**Coproporphyrin I**

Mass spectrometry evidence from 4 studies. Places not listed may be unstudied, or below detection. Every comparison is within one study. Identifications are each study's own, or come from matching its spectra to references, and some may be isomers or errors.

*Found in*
feces (Homo sapiens) [2 studies]
urine (Homo sapiens) [1 study]
cultured cells (Streptomyces coelicolor) [1 study]